**PI 16:1_16:1**

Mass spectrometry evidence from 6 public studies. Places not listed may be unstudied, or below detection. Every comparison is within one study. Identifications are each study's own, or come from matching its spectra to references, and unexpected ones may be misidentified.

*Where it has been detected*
- cultured cells (Candida albicans) [2 studies]
- whole adult (Drosophila melanogaster) [1 study]
- HEK293T cells (Homo sapiens) [1 study]
- cancer-associated adipocytes (Mus musculus) [1 study]

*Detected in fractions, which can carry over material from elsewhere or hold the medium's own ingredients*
- flight muscle, mitochondria (Drosophila melanogaster) [1 study]